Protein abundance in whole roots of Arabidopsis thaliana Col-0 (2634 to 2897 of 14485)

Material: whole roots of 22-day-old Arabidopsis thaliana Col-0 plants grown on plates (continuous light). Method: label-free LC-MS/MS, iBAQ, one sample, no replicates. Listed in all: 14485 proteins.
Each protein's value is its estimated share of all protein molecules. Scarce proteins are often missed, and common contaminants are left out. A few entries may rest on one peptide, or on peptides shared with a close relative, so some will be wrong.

rank	symbol	description	amount (ppm)
2634	GRF5	14-3-3-like protein GF14 upsilon	46
2635	GLTP1	Glycolipid transfer protein 1	46
2636	BGAL10	Beta-galactosidase 10	46
2637	At1g26460	Pentatricopeptide repeat-containing protein At1g26460, mitochondrial	46
2638	HLP	Large ribosomal subunit protein uL14mz	46
2639	DHDPS2	4-hydroxy-tetrahydrodipicolinate synthase 2, chloroplastic	46
2640	ALDH11A3	NADP-dependent glyceraldehyde-3-phosphate dehydrogenase	46
2641	APK1	Adenylyl-sulfate kinase 1, chloroplastic	46
2642	AT2G04280		46
2643	At1g17620	(thale cress) hypothetical protein	46
2644	At3g51890	Clathrin light chain 3	46
2645	ALDH3F1	Aldehyde dehydrogenase family 3 member F1	46
2646	TPT	Triose phosphate/phosphate translocator TPT, chloroplastic	46
2647	HXK2	Hexokinase-2	46
2648	PATL6	Patellin-6	46
2649	NPF6.3	Protein NRT1/ PTR FAMILY 6.3	46
2650	At1g50920	Nucleolar GTP-binding protein 1	46
2651	At1g29380	Carbohydrate-binding X8 domain superfamily protein	46
2652	At5g42220	AT5g42220/K5J14_2	46
2653	APXT	L-ascorbate peroxidase T, chloroplastic	46
2654	SCAMP4	Secretory carrier-associated membrane protein 4	45
2655	AT1G19140		45
2656	STY17	Serine/threonine-protein kinase STY17	45
2657	RPL7A	Large ribosomal subunit protein uL30z	45
2658	At5g06660	Calcium load-activated calcium channel	45
2659	At5g64460	Phosphoglycerate mutase-like protein 1	45
2660	CHLI2	Magnesium-chelatase subunit ChlI-2, chloroplastic	45
2661	GRXC1	Glutaredoxin-C1	45
2662	FUC95A	Alpha-L-fucosidase 2	45
2663	ICDH	Peroxisomal isocitrate dehydrogenase [NADP]	45
2664	CARK1	Receptor-like cytoplasmic kinase 1	45
2665	UPF1	Regulator of nonsense transcripts 1 homolog	45
2666	PER51	Peroxidase 51	45
2667	GPAT4	Glycerol-3-phosphate 2-O-acyltransferase 4	45
2668	AAP19-1	AP-1 complex subunit sigma-1	45
2669	NRP2	NAP1-related protein 2	45
2670	UBC27	Ubiquitin-conjugating enzyme E2 27	45
2671	GASA14	Gibberellin-regulated protein 14	45
2672	At5g20400	(thale cress) hypothetical protein	45
2673	MSSP2	Monosaccharide-sensing protein 2	45
2674	At4g38410	At4g38410	45
2675	NUP98A	Nuclear pore complex protein NUP98A	45
2676	BSK7	Serine/threonine-protein kinase BSK7	45
2677	MEB1	Membrane protein of ER body 1	45
2678	SOT8	Cytosolic sulfotransferase 8	45
2679	At2g02400	NAD(P)-binding Rossmann-fold superfamily protein	45
2680	AXS1	UDP-D-apiose/UDP-D-xylose synthase 1	45
2681	UGT85A2	UDP-glycosyltransferase 85A2	45
2682	DRP3A	Dynamin-related protein 3A	45
2683	At4g11790	Uncharacterized protein AT4g11790	45
2684	SCPL20	Serine carboxypeptidase-like 20	45
2685	WAVH2	Probable E3 ubiquitin-protein ligase WAVH2	45
2686	D14	Strigolactone esterase D14	45
2687	LRS1		45
2688	At5g23535	(thale cress) hypothetical protein	45
2689	AT5G48430		45
2690	IAR1	IAA-alanine resistance protein 1	44
2691	GAE6	UDP-glucuronate 4-epimerase 6	44
2692	At2g44640	Expressed protein	44
2693	At2g39420	Putative phospholipase	44
2694	RPL3B	Large ribosomal subunit protein uL3m	44
2695	MSRB3	Peptide methionine sulfoxide reductase B3	44
2696	At2g40730	CTEXP	44
2697	RPP1A	Large ribosomal subunit protein P1w	44
2698	At1g63810	Nucleolar protein	44
2699	3BETAHSD/D1	3beta-hydroxysteroid-dehydrogenase/decarboxylase isoform 1	44
2700	CLC-A	Chloride channel protein CLC-a	44
2701	At2g04650	Uncharacterized protein	44
2702	TPC1	Two pore calcium channel protein 1	44
2703	MSI2	WD-40 repeat-containing protein MSI2	44
2704	At2g31410	Coiled-coil domain-containing protein 86	44
2705	EIF4B2	Eukaryotic translation initiation factor 4B2	44
2706	At3g59650	Large ribosomal subunit protein mL43	44
2707	PVA13	Vesicle-associated protein 1-3	44
2708	BCE2	Lipoamide acyltransferase component of branched-chain alpha-keto acid dehydrogenase complex, mitochondrial	44
2709	At3g45310	Thiol protease aleurain-like	44
2710	CML50	Probable calcium-binding protein CML50	44
2711	SRK2A	Serine/threonine-protein kinase SRK2A	44
2712	At5g15640	Mitochondrial substrate carrier family protein	44
2713	At3g18940	Uncharacterized protein At3g18940	44
2714	NRPB11	DNA-directed RNA polymerases II, IV and V subunit 11	44
2715	RH5	DEAD-box ATP-dependent RNA helicase 5	44
2716	PXG4	Probable peroxygenase 4	44
2717	AT3G24200		44
2718	At1g64880	S5 DRBM domain-containing protein	44
2719	At5g01010	Uncharacterized protein At5g01010	44
2720	At1g47840	Hexokinase-like 1 protein	44
2721	CAR10	Protein C2-DOMAIN ABA-RELATED 10	44
2722	TPLATE	Protein TPLATE	44
2723	At3g22290	Endoplasmic reticulum vesicle transporter protein	44
2724	SNF4	Sucrose nonfermenting 4-like protein	44
2725	At5g59530	1-aminocyclopropane-1-carboxylate oxidase homolog 11	44
2726	COX1	Cytochrome c oxidase subunit 1	44
2727	At3g16850	Pectin lyase-like superfamily protein	44
2728	At3g04830	ER membrane protein complex subunit 2	44
2729	At5g02560	Probable histone H2A.4	44
2730	PER26	Probable peroxidase 26	44
2731	HIR1	Hypersensitive-induced response protein 1	44
2732	RPL12C	Large ribosomal subunit protein bL12cx	44
2733	At3g55140	Pectate lyase	44
2734	CIA1	Protein CIA1	44
2735	NTR1	Thioredoxin reductase 1, mitochondrial	43
2736	SAD2	Importin beta-like SAD2	43
2737	PDX2	Probable pyridoxal 5'-phosphate synthase subunit PDX2	43
2738	DF1	Trihelix transcription factor DF1	43
2739	PP2AB1	Serine/threonine protein phosphatase 2A 55 kDa regulatory subunit B alpha isoform	43
2740	At5g67490	Succinate dehydrogenase assembly factor 4, mitochondrial	43
2741	RH37	DEAD-box ATP-dependent RNA helicase 37	43
2742	APA3	Aspartic proteinase A3	43
2743	OEP64	Outer envelope protein 64, chloroplastic	43
2744	BGAL8	Beta-galactosidase 8	43
2745	GSTU17	Glutathione S-transferase U17	43
2746	RCCR	Red chlorophyll catabolite reductase, chloroplastic	43
2747	At2g30930	Expressed protein	43
2748	PPOX2	Protoporphyrinogen oxidase 2, chloroplastic/mitochondrial	43
2749	At3g04010	glucan endo-1,3-beta-D-glucosidase	43
2750	GXM3	Glucuronoxylan 4-O-methyltransferase 3	43
2751	At1g26450	Carbohydrate-binding X8 domain-containing protein	43
2752	PMP		43
2753	RGTA1	Geranylgeranyl transferase type-2 subunit alpha 1	43
2754	RRP41	Exosome complex component RRP41 homolog	43
2755	At5g16040	At5g16040	43
2756	SNX1	Sorting nexin 1	43
2757	RTNLB6	Reticulon-like protein B6	43
2758	GPX8	Probable glutathione peroxidase 8	43
2759	At5g61970	Signal recognition particle subunit SRP68	43
2760	IRT1	Fe(2+) transport protein 1	43
2761	At3g30841	Metalloenzyme domain-containing protein	43
2762	BSL1	Serine/threonine-protein phosphatase BSL1	43
2763	ABC1	Protein ABC transporter 1, mitochondrial	43
2764	LGALDH	L-galactose dehydrogenase	43
2765	LHCB4.2	Chlorophyll a-b binding protein CP29.2, chloroplastic	43
2766	CLPP6	ATP-dependent Clp protease proteolytic subunit 6, chloroplastic	43
2767	SNX2A	Sorting nexin 2A	43
2768	SKP1B	SKP1-like protein 1B	43
2769	BIG3	Brefeldin A-inhibited guanine nucleotide-exchange protein 3	43
2770	RPN1B	26S proteasome non-ATPase regulatory subunit 2 homolog B	43
2771	VSR1	Vacuolar-sorting receptor 1	43
2772	AOC2	Allene oxide cyclase 2, chloroplastic	43
2773	MFDX2	Adrenodoxin-like protein 2, mitochondrial	43
2774	EIN2	Ethylene-insensitive protein 2	43
2775	HEME2	Uroporphyrinogen decarboxylase 2, chloroplastic	43
2776	PPA5	Soluble inorganic pyrophosphatase 5	43
2777	CSLA2	Glucomannan 4-beta-mannosyltransferase 2	43
2778	At5g53650	Transmembrane protein	43
2779	ASE1	Amidophosphoribosyltransferase 1, chloroplastic	43
2780	MAP70.1	Microtubule-associated protein 70-1	43
2781	At1g77550	At1g77550	43
2782	RABG3E	Ras-related protein RABG3e	42
2783	CYP71B2	Cytochrome P450 71B2	42
2784	At5g28740	Uncharacterized protein	42
2785	XXT2	Xyloglucan 6-xylosyltransferase 2	42
2786	GSTF12	Glutathione S-transferase F12	42
2787	WLIM2B	LIM domain-containing protein WLIM2b	42
2788	At1g10580	Pre-mRNA-processing factor 17	42
2789	BIO2	Biotin synthase, mitochondrial	42
2790	At1g80930	At1g80930/F23A5_23	42
2791	At3g25210	Pentatricopeptide repeat-containing protein At3g25210, mitochondrial	42
2792	BOP1	Ribosome biogenesis protein BOP1 homolog	42
2793	AHASS2	Acetolactate synthase small subunit 2, chloroplastic	42
2794	GSTZ1	Glutathione S-transferase Z1	42
2795	NRPB2	DNA-directed RNA polymerase II subunit 2	42
2796	SCPL11	Serine carboxypeptidase-like 11	42
2797	At3g08860	Alanine--glyoxylate aminotransferase 2 homolog 3, mitochondrial	42
2798	LPPG	Lipid phosphate phosphatase gamma	42
2799	At3g58660	(thale cress) hypothetical protein	42
2800	At5g07860	HXXXD-type acyl-transferase family protein	42
2801	At3g05230	Signal peptidase complex subunit 3A	42
2802	IMDH3	3-isopropylmalate dehydrogenase 3, chloroplastic	42
2803	At1g06900	Nardilysin-like	42
2804	SSL5	Protein STRICTOSIDINE SYNTHASE-LIKE 5	42
2805	TED7	Protein TRACHEARY ELEMENT DIFFERENTIATION-RELATED 7	42
2806	AP17	AP-2 complex subunit sigma	42
2807	ABCB25	ABC transporter B family member 25, mitochondrial	42
2808	TOM2AH2	Tetraspanin-18	42
2809	At5g58110	AT5g58110/k21l19_90	42
2810	ILL2	IAA-amino acid hydrolase ILR1-like 2	42
2811	RANGAP2	RAN GTPase-activating protein 2	42
2812	PYRB	Aspartate carbamoyltransferase, chloroplastic	42
2813	AT5G08580		42
2814	At3g02650	Small ribosomal subunit protein mS80 (rPPR6)	42
2815	COV1	Protein CONTINUOUS VASCULAR RING 1	42
2816	FTSZ1	Cell division protein FtsZ homolog 1, chloroplastic	42
2817	NFD5	Small ribosomal subunit protein mS77 (rPPR2)	42
2818	CYC1-2	Cytochrome c1 2, heme protein, mitochondrial	42
2819	At2g34970	Translation initiation factor eIF2B subunit epsilon	42
2820	At2g07360	Uncharacterized protein At2g07360	42
2821	At3g05280	Protein YIP	42
2822	At3g17770	At3g17770	41
2823	At5g64270	Nuclear protein-like	41
2824	ILL1	IAA-amino acid hydrolase ILR1-like 1	41
2825	FLA10	Fasciclin-like arabinogalactan protein 10	41
2826	MCCB	Methylcrotonoyl-CoA carboxylase beta chain, mitochondrial	41
2827	APA2	Aspartic proteinase A2	41
2828	At3g19950	E3 ubiquitin-protein ligase RING1-like	41
2829	UGT80A2	Sterol 3-beta-glucosyltransferase UGT80A2	41
2830	At5g14910	AT5g14910/F2G14_30	41
2831	PER24	Peroxidase 24	41
2832	HISN7	Bifunctional phosphatase IMPL2, chloroplastic	41
2833	QUA3	Probable pectin methyltransferase QUA3	41
2834	CEP1	KDEL-tailed cysteine endopeptidase CEP1	41
2835	SP1L2	Protein SPIRAL1-like 2	41
2836	At5g19370	Rhodanese-like/PpiC domain-containing protein 12, chloroplastic	41
2837	At5g35180	ENHANCED DISEASE RESISTANCE protein (DUF1336)	41
2838	CLC-B	Chloride channel protein CLC-b	41
2839	At3g27200	At3g27200	41
2840	RE	Protein RETICULATA, chloroplastic	41
2841	PAP6	Plastid-lipid-associated protein 6, chloroplastic	41
2842	CGR3	Probable pectin methylesterase CGR3	41
2843	CAR1	Protein C2-DOMAIN ABA-RELATED 1	41
2844	LTPG31	Non-specific lipid transfer protein GPI-anchored 31	41
2845	RPS1	Small ribosomal subunit protein bS1c	41
2846	At1g21065	Uncharacterized protein At1g21065	41
2847	TOPP1	Serine/threonine-protein phosphatase PP1 isozyme 1	41
2848	TOC159	Translocase of chloroplast 159, chloroplastic	41
2849	GB210	Nuclear pore complex protein GP210	41
2850	CRWN4	Protein CROWDED NUCLEI 4	41
2851	At2g25950	PITH domain protein (DUF1000)	41
2852	rps18	Small ribosomal subunit protein bS18c	41
2853	SSRP1	FACT complex subunit SSRP1	41
2854	DEGP9	Protease Do-like 9	41
2855	RPN13	26S proteasome regulatory subunit RPN13	41
2856	AGD7	ADP-ribosylation factor GTPase-activating protein AGD7	41
2857	CYP21-4	Peptidyl-prolyl cis-trans isomerase CYP21-4	40
2858	GILT	Gamma-interferon-responsive lysosomal thiol protein	40
2859	At2g33630	3-beta hydroxysteroid dehydrogenase/isomerase domain-containing protein	40
2860	At1g20880	RNA-binding (RRM/RBD/RNP motifs) family protein	40
2861	PEX7	Peroxisome biogenesis protein 7	40
2862	GEM	GLABRA2 expression modulator	40
2863	GGP3	Gamma-glutamyl peptidase 3	40
2864	At3g27500	Cysteine/Histidine-rich C1 domain family protein	40
2865	At5g27990	Pre-rRNA-processing protein TSR2	40
2866	At1g21850	Sks8	40
2867	UGGT	UDP-glucose:glycoprotein glucosyltransferase	40
2868	GLX2-4	Probable hydroxyacylglutathione hydrolase 2, chloroplastic	40
2869	PVA42	Vesicle-associated protein 4-2	40
2870	UCH2	Ubiquitin carboxyl-terminal hydrolase 2	40
2871	NIFU4	NifU-like protein 4, mitochondrial	40
2872	EIF4E1	Eukaryotic translation initiation factor 4E-1	40
2873	BGLU46	Beta-glucosidase 46	40
2874	CLPB3	Chaperone protein ClpB3, chloroplastic	40
2875	PNM1	Small ribosomal subunit protein mL104 (rPPR9)	40
2876	PME46	Probable pectinesterase/pectinesterase inhibitor 46	40
2877	VHA-E3	V-type proton ATPase subunit E3	40
2878	SPS1	Sucrose-phosphate synthase 1	40
2879	UBC28	Ubiquitin-conjugating enzyme E2 28	40
2880	I-2	Protein phosphatase inhibitor 2	40
2881	At2g31060	Putative GTP-binding protein	40
2882	At3g13845	(thale cress) hypothetical protein	40
2883	At1g72960	Protein ROOT HAIR DEFECTIVE 3 homolog 1	40
2884	UPL2	E3 ubiquitin-protein ligase UPL2	40
2885	AT5G64420		40
2886	At1g28580	GDSL esterase/lipase At1g28580	40
2887	QCR6-1	Cytochrome b-c1 complex subunit 6-1, mitochondrial	40
2888	RGLG4	E3 ubiquitin-protein ligase RGLG4	40
2889	GPP2	(DL)-glycerol-3-phosphatase 2	40
2890	FREE1	Protein FREE1	40
2891	NIC1	Nicotinamidase 1	40
2892	EPSIN2	Clathrin interactor EPSIN 2	40
2893	At4g33740	Myb-like protein X	40
2894	BON2	Protein BONZAI 2	40
2895	TMK4	Receptor-like kinase TMK4	40
2896	At2g44525	NADH dehydrogenase [ubiquinone] 1 alpha subcomplex assembly factor 3	40
2897	At1g66250	Glucan endo-1,3-beta-glucosidase 2	40